Indolelactic acid

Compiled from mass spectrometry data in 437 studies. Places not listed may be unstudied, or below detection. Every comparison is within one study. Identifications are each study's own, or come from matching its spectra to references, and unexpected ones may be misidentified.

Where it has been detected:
  blood serum (Homo sapiens): 43 studies
  blood serum (Mus musculus): 42 studies
  feces (Homo sapiens): 41 studies
  feces (Mus musculus): 41 studies
  blood plasma (Homo sapiens): 37 studies
  liver (Mus musculus): 16 studies
  blood plasma (Mus musculus): 14 studies
  blood serum (Rattus norvegicus): 13 studies
  urine (Homo sapiens): 11 studies
  cecal contents (Mus musculus): 10 studies
  colon contents (Mus musculus): 10 studies
  rumen fluid (Bos taurus): 6 studies
  feces (Rattus norvegicus): 6 studies
  blood plasma (Bos taurus): 5 studies
  brain (Mus musculus): 5 studies
  cecal contents (Gallus gallus): 4 studies
  saliva (Homo sapiens): 4 studies
  colon (Mus musculus): 4 studies
  liver (Rattus norvegicus): 4 studies
  blood serum (Sus scrofa): 4 studies
  blood serum (Bos taurus): 3 studies
  intestinal contents (Mus musculus): 3 studies
  heart (Mus musculus): 3 studies
  blood plasma (Sus scrofa): 3 studies
  feces (Bos taurus): 2 studies
  rectal contents (Bos taurus): 2 studies
  rumen fluid (Capra hircus): 2 studies
  blood serum (Capra hircus): 2 studies
  blood serum (Gallus gallus): 2 studies
  placenta (Mus musculus): 2 studies
  hepatocellular carcinoma (Mus musculus): 2 studies
  gastrocnemius muscle (Mus musculus): 2 studies
  quadriceps muscle (Mus musculus): 2 studies
  rumen fluid (Ovis aries): 2 studies
  blood serum (Ovis aries): 2 studies
  esophagus (Rattus norvegicus): 2 studies
  wine (Vitis vinifera): 2 studies
  hindgut (Apis mellifera): 1 study
  cultured cells (Bacteria): 1 study
  hemolymph (Bombus terrestris): 1 study
  Malpighian tubules (Bombyx mori): 1 study
  whole larva (Bombyx mori): 1 study
  lung (Bos grunniens): 1 study
  blood serum (Bos grunniens): 1 study
  rumen fluid (Bos grunniens): 1 study
  jejunum (Bos grunniens): 1 study
  jejunum (Bos grunniens with Escherichia coli): 1 study
  jejunum (Bos grunniens with Escherichia coli with Pediococcus pentosaceus): 1 study
  ovary (Canis lupus familiaris): 1 study
  blood serum (Canis lupus familiaris): 1 study
  blood plasma (Canis lupus familiaris): 1 study
  blood plasma (Capra hircus): 1 study
  rectal contents (Capra hircus): 1 study
  uterus (Capra hircus): 1 study
  seed (Chenopodium quinoa): 1 study
  intestinal contents (Cyprinus carpio): 1 study
  hindgut (Cyprinus carpio): 1 study
  hindgut (Cyprinus carpio with Aeromonas hydrophila): 1 study
  blood serum (Felis catus): 1 study
  feces (Felis catus): 1 study
  blood plasma (Gallus gallus): 1 study
  blood plasma (Gallus gallus with Mycoplasma synoviae): 1 study
  jejunal contents (Gallus gallus): 1 study
  liver (Gallus gallus): 1 study
  subcutaneous adipose tissue (Gallus gallus domesticus): 1 study
  tuber (Gastrodia elata with Heyndrickxia coagulans): 1 study
  fermented soybean (Glycine max): 1 study
  HEK293 cells (Homo sapiens): 1 study
  HCCLM3 cells (Homo sapiens): 1 study
  myometrium (Homo sapiens): 1 study
  colorectal tumor (Homo sapiens): 1 study
  carotid atherosclerotic plaque (Homo sapiens): 1 study
  bronchoalveolar lavage fluid (Homo sapiens with Mycoplasma pneumoniae): 1 study
  vaginal secretion (Homo sapiens): 1 study
  vagina (Homo sapiens): 1 study
  colostrum (Homo sapiens): 1 study
  blood (Homo sapiens): 1 study
  dried blood spot (Homo sapiens): 1 study
  diabetic foot ulcer (Homo sapiens with Staphylococcus aureus): 1 study
  colon (Homo sapiens): 1 study
  left atrial appendage (Homo sapiens): 1 study
  cerebrospinal fluid (Homo sapiens): 1 study
  breast milk (Homo sapiens): 1 study
  platelets (Homo sapiens): 1 study
  kidney (Homo sapiens): 1 study
  vitreous humor (Homo sapiens): 1 study
  sputum (Homo sapiens): 1 study
  Ramos cells (Homo sapiens): 1 study
  sweat (Homo sapiens): 1 study
  skin (Homo sapiens): 1 study
  patient-derived xenograft tumor (Homo sapiens with Mus musculus): 1 study
  breast tumor (Homo sapiens): 1 study
  blood plasma (Homo sapiens with Trypanosoma brucei): 1 study
  uterine fluid (Homo sapiens): 1 study
  MCF-7 cells (Homo sapiens): 1 study
  MDA-MB-231 cells (Homo sapiens): 1 study
  glioblastoma xenograft (Homo sapiens with Mus musculus): 1 study
  nasal mucus (Homo sapiens): 1 study
  colorectum (Homo sapiens): 1 study
  follicular fluid (Homo sapiens): 1 study
  pancreas (Homo sapiens): 1 study
  Panc 10.05 cells (Homo sapiens): 1 study
  ISE6 cells (Ixodes scapularis): 1 study
  ISE6 cells (Ixodes scapularis with Anaplasma phagocytophilum): 1 study
  ISE6 cells (Ixodes scapularis with Borrelia burgdorferi): 1 study
  ISE6 cells (Ixodes scapularis with Rickettsia buchneri): 1 study
  promastigotes (Leishmania donovani): 1 study
  feces (Manis javanica with Manis pentadactyla): 1 study
  intestinal contents (Micropterus salmoides): 1 study
  cecal contents (Mus musculus with Clostridioides difficile): 1 study
  duodenal contents (Mus musculus): 1 study
  jejunal contents (Mus musculus): 1 study
  ileal contents (Mus musculus): 1 study
  feces (Mus musculus with Romboutsia ilealis): 1 study
  femur (Mus musculus): 1 study
  heart left ventricle (Mus musculus): 1 study
  hippocampus (Mus musculus): 1 study
  jejunum (Mus musculus): 1 study
  feces (Mus musculus with Limosilactobacillus fermentum): 1 study
  MSIE cells (Mus musculus): 1 study
  feces (Mus musculus with Saccharomyces boulardii): 1 study
  colorectal tumor (Mus musculus): 1 study
  subcutaneous adipose tissue (Mus musculus): 1 study
  lung (Mus musculus): 1 study
  colonic contents (Mus musculus): 1 study
  gut contents (Mus musculus): 1 study
  lens fiber cells (Mus musculus): 1 study
  epididymal white adipose tissue (Mus musculus): 1 study
  skeletal muscle (Mus musculus): 1 study
  visceral white adipose tissue (Mus musculus): 1 study
  prostate (Mus musculus): 1 study
  fetal serum (Mus musculus): 1 study
  cerebral cortex (Mus musculus): 1 study
  embryonic fibroblasts (Mus musculus): 1 study
  urine (Mus musculus): 1 study
  striatum (Mus musculus): 1 study
  blood serum (Oreochromis niloticus): 1 study
  blood plasma (Oryctolagus cuniculus): 1 study
  grain (Oryza sativa): 1 study
  blood plasma (Ovis aries): 1 study
  feces (Ovis aries): 1 study
  rumen contents (Ovis aries): 1 study
  leaf (Polygonatum kingianum): 1 study
  cultured cells (Proteus mirabilis): 1 study
  colon (Rattus norvegicus): 1 study
  cecal content (Rattus norvegicus): 1 study
  kidney (Rattus norvegicus): 1 study
  urine (Rattus norvegicus): 1 study
  intestinal contents (Siniperca chuatsi): 1 study
  feces (Sus scrofa): 1 study
  cecal content (Sus scrofa): 1 study
  cervix (Sus scrofa): 1 study
  colon contents (Sus scrofa): 1 study
  jejunum (Sus scrofa): 1 study
  placenta (Sus scrofa): 1 study
  heart (Sus scrofa): 1 study
  ileum (Sus scrofa): 1 study
  jejunal contents (Sus scrofa): 1 study
  feces (Taeniopygia guttata): 1 study
  semen (Tursiops truncatus): 1 study
  seminal plasma (Tursiops truncatus): 1 study
  hindgut (microbial community with Apis mellifera): 1 study
  facial skin (microbial community with Mus musculus): 1 study
  rhizosphere (microbial community with Nicotiana tabacum): 1 study
  fermented soybean (microbial community with Glycine max): 1 study
  fermented vegetable (microbial community with Brassica napus with Allium chrysanthum): 1 study
  in vitro gut microbiota fermentation (microbial community with Mus musculus): 1 study
  stinky tofu brine (microbial community with Glycine max): 1 study
  hindgut (microbial community with Bombus terrestris): 1 study

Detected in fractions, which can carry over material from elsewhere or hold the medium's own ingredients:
  cultured cells, culture medium (Akkermansia muciniphila): 1 study
  cultured cells, culture medium (Bacillus sp. HC-1): 1 study
  cultured cells, culture medium (Bacillus subtilis): 1 study
  cultured cells, culture medium (Bifidobacterium longum): 1 study
  duodenum, mucus (Camelus bactrianus): 1 study
  jejunum, mucus (Camelus bactrianus): 1 study
  ileum, mucus (Camelus bactrianus): 1 study
  flower, culture medium (Dendrobium officinale): 1 study
  culture medium (Enterobacter ludwigii): 1 study
  cultured cells, culture medium (Enterococcus faecalis): 1 study
  cultured cells, culture medium (Escherichia coli): 1 study
  culture medium (Escherichia coli): 1 study
  cultured cells, culture medium (Gordonia sp. HAEJ-1): 1 study
  Ect1/E6E7 cells, culture medium (Homo sapiens with Gardnerella vaginalis): 1 study
  Ect1/E6E7 cells, culture medium (Homo sapiens with Lactobacillus crispatus): 1 study
  End1/E6E7 cells, culture medium (Homo sapiens with Lactobacillus crispatus): 1 study
  VK2/E6E7 cells, culture medium (Homo sapiens with Lactobacillus crispatus): 1 study
  cultured cells, culture medium (Lacticaseibacillus rhamnosus): 1 study
  cultured cells, culture medium (Lactobacillus crispatus): 1 study
  cultured cells, culture medium (Lactobacillus plantarum): 1 study
  cultured cells, outer membrane vesicles (Lactococcus lactis): 1 study
  cultured cells, culture medium (Leucobacter sp. HA-1 with Bacillus sp. HC-1): 1 study
  cultured cells, culture medium (Leucobacter sp. HA-1 with Gordonia sp. HAEJ-1): 1 study
  cultured cells, culture medium (Limosilactobacillus fermentum): 1 study
  cultured cells, culture medium (Morganella morganii): 1 study
  MSIE cells, culture medium (Mus musculus): 1 study
  cultured cells, culture medium (Proteus mirabilis): 1 study
  cultured cells, culture medium (Providencia stuartii): 1 study
  cultured cells, culture medium (Pseudarthrobacter oxydans): 1 study
  cultured cells, culture medium (Rhizopus microsporus): 1 study
  cultured cells, culture medium (Saccharomyces cerevisiae): 1 study
  cultured cells, culture medium (Sphingomonas montis): 1 study
  cultured cells, culture medium (Staphylococcus aureus): 1 study
  cultured cells, culture medium (Staphylococcus epidermidis): 1 study
  cultured cells, culture medium (Staphylococcus saprophyticus): 1 study
  cultured cells, culture medium (Streptomyces sp. HU2014): 1 study
  in vitro gut fermenter, ascending colon compartment, culture medium (microbial community): 1 study
  in vitro gut fermenter, transverse colon compartment, culture medium (microbial community): 1 study
  in vitro gut fermenter, descending colon compartment, culture medium (microbial community): 1 study

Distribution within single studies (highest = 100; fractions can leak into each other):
  Homo sapiens: in vitro gut fermenter, ascending colon compartment culture medium 100, in vitro gut fermenter, transverse colon compartment culture medium 61, in vitro gut fermenter, descending colon compartment culture medium 43, feces 38

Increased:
  adenine-induced chronic kidney disease (0.2% adenine diet, 6 weeks) vs normal diet — blood plasma of adult female C57BL/6 mice — 2.5-fold (n=6)
  30 days after discharge vs acute COVID-19 — blood plasma of patients with non-severe COVID-19 — 1.5-fold (n=40)
  anemia of chronic renal failure vs healthy controls — blood serum of adults — 3.1-fold (n=20)
  gefitinib vs untreated, in NSCLC model — serum of mice — 1.6-fold (n=8)
  chronic kidney disease vs healthy — human serum — 1.9-fold (n=9)
  forced-swimming fatigue vs normal control — serum of Sprague-Dawley rats — 1.7-fold (n=3)
  fatal vs asymptomatic COVID-19 — serum of adult COVID-19 patients without major comorbidities — 2.8-fold (n=16)
  end-stage renal disease vs healthy — blood serum of adults — 3.1-fold (n=68)
  stroke ipsilateral vs sham, 1 day — brain tissue (cortex, hippocampus and thalamus) of male C57BL/6J mice — 3-fold (n=6)
  high-fat diet vs normal chow, both under normal light/dark cycle — cecal contents of male C57BL/6J mice — 32-fold (n=6)
  DSS-induced colitis vs healthy control — colon tissue of male C57BL/6 mice — 6.7-fold (n=6)
  broth after Fusobacterium mortiferum growth vs uninoculated broth — brain heart infusion broth culture medium of Fusobacterium mortiferum ATCC 25557 — 40-fold (n=4)
  Leucobacter sp. HA-1 grown vs uninoculated, in medium with Gordonia sp. HAEJ-1 lysate — culture supernatant of 1/10 LB medium supplemented with Gordonia sp. HAEJ-1 cell-lysate supernatant — 1.7-fold (n=3)
  Sphingomonas paucimobilis-conditioned vs uninoculated LB medium — LB broth culture supernatant for Sphingomonas paucimobilis — 2.7-fold (n=3)
  E. coli-conditioned vs fresh DMEM/F12 medium — DMEM/F12 culture medium — 7.6-fold (n=5)
  Pkm2 knockout (4-hydroxytamoxifen-induced Cre-ER) vs wild type — immortalized mouse embryonic fibroblasts (Pkm2 floxed, Cre-ER) — 2-fold (n=4)
  cefoperazone in drinking water vs clean water — feces of mice — 3.1-fold (n=5)
  6 months vs baseline (under 16 weeks), vaginally delivered non-allergic infants — feces of human infants at risk of allergy — 2.5-fold (n=39)
  DSS-induced colitis vs control — feces of C57BL/6J mice — 18-fold (n=5)
  antibiotic treatment vs none, both PRV-infected (2 dpi) — feces of mice — 2.4-fold (n=4)
  chronic DSS colitis vs normal control — feces of C57BL/6 mice — 28-fold (n=5)
  inflammatory bowel disease vs healthy controls — human feces — 13-fold (n=43)
  synbiotic-supplemented vs standard amino acid formula for 6 months, infants who outgrew the allergy — feces of infants with IgE-mediated cow's milk allergy — 11-fold (n=10)
  day 20 post-fermentation vs day 0 steamed beans — black soybeans during Sojae Semen Praeparatum fermentation — 2.6-fold (n=3)
  fermentation day 5 vs day 0 — Huang Suan fermented vegetable made from young rapeseed pods and Allium chrysanthum — 79-fold (n=3)
  fermentation day 10 vs day 0 — Huang Suan fermented vegetable made from young rapeseed pods and Allium chrysanthum — 170-fold (n=3)
  fermentation day 15 vs day 0 — Huang Suan fermented vegetable made from young rapeseed pods and Allium chrysanthum — 140-fold (n=3)
  fermentation day 20 vs day 0 — Huang Suan fermented vegetable made from young rapeseed pods and Allium chrysanthum — 170-fold (n=3)
  myocardial ischemia-reperfusion (infarct border zone) vs sham — left ventricular myocardium of male C57BL/6J mice — 3.1-fold (n=8)
  colonized with full BeeCom vs microbiota-deprived — hindguts of gnotobiotic Apis mellifera carnica worker bees — 7.2-fold (n=10)
  postnatal day 9 vs postnatal day 6 — lenses of wild-type C57BL/6J mice — 2.3-fold (n=4)
  embryonic day 19.5 vs 15.5 — liver of mouse embryos in late gestation — 2.6-fold (n=6)
  yogurt (fermented) vs non-fermented milk — lyophilized dairy products made from cow's milk — quantified only in yogurt (n=5)
  PDAC tumor vs non-tumor pancreatic tissue — pancreatic tissue from patients with pancreatic ductal adenocarcinoma — 2-fold (n=33)
  KMT9α siRNA knockdown vs control siRNA (72 h) — human PC-3M prostate cancer cells — quantified only in KMT9α knockdown (n=6)
  clenbuterol (5 days) vs regular water, both overnight fasted — quadriceps muscle of adult male C57BL/6NTac mice — 1.8-fold (n=7)
  lactating cows vs growing heifers, normal period — rumen fluid of lactating Holstein cows vs rumen fluid of Holstein growing heifers — 2.5-fold (n=6)
  15 days vs 0 days of fermentation — Changsha stinky tofu fermentation brine — 14-fold (n=6)
  30 days vs 0 days of fermentation — Changsha stinky tofu fermentation brine — 15-fold (n=6)
  45 days vs 0 days of fermentation — Changsha stinky tofu fermentation brine — 7.8-fold (n=6)
  60 days vs 0 days of fermentation — Changsha stinky tofu fermentation brine — 3-fold (n=6)
  chronic kidney disease vs healthy — human urine — 2.2-fold (n=9)

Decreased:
  co-housed with pet store mice (4 weeks) vs specific pathogen-free, BALB/c — blood serum of BALB/c mice — 2.6-fold (n=6)
  Envigo (hyperparasitemia-susceptible) vs Jackson (resistant) vendor mice — blood serum of 7-week-old female C57BL/6 mice — 1.6-fold (n=6)
  lactating cows vs heifers, both under normal conditions — blood serum of Holstein dairy cattle — 2.3-fold (n=6)
  LPS+OVA airway inflammation vs PBS control, females — caecal contents of juvenile BALB/c mice — 13-fold (n=5)
  Charles River (hyperparasitemia-susceptible) vs Jackson (resistant) vendor mice — cecal content of 7-week-old female C57BL/6 mice — 6-fold (n=6)
  Envigo (hyperparasitemia-susceptible) vs Jackson (resistant) vendor mice — cecal content of 7-week-old female C57BL/6 mice — 13-fold (n=6)
  Faecalibacterium prausnitzii plus Peptostreptococcus stomatis vs no bacterial intervention — colorectal tumours of AOM/DSS-treated female C57BL/6J mice — 1.7-fold (n=3)
  high vs low responders to metformin — feces of people taking metformin — 1.7-fold (n=23)
  RIOK1 knockout vs control — human HCCLM3 hepatocellular carcinoma cells — 1.7-fold (n=5)
  BeeCom lacking Lactobacillus vs full BeeCom — hindguts of gnotobiotic Apis mellifera carnica worker bees — 4.3-fold (n=8)
  Ace2 knockout vs wild type — liver of C57BL/6J mice — 2.7-fold (n=5)
  7 days after transplantation vs before transplantation, control-diet grafts — liver grafts of male Lewis rats used in orthotopic liver transplantation — 5.1-fold (n=6)
  methylation-defective PKM2 (3RK) vs wild-type PKM2, both re-expressed in PKM2 knockout cells — human MCF-7 breast cancer cells — 1.8-fold (n=4)

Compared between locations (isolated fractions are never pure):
  ipsilateral vs contralateral hemisphere, 1 day after stroke — brain tissue (cortex, hippocampus and thalamus) of male C57BL/6J mice — 4.1-fold higher (n=7)
  ileal vs duodenal Peyer's patches — Camelus bactrianus mucus — 6.5-fold higher (n=6)
  descending colon vs ascending colon compartment — culture supernatant from the descending colon compartment of a SHIME in vitro gut fermenter inoculated with human feces vs culture supernatant from the ascending colon compartment of a SHIME in vitro gut fermenter inoculated with human feces — 2.3-fold lower (n=26)
  transverse colon vs ascending colon compartment — culture supernatant from the transverse colon compartment of a SHIME in vitro gut fermenter inoculated with human feces vs culture supernatant from the ascending colon compartment of a SHIME in vitro gut fermenter inoculated with human feces — 1.6-fold lower (n=26)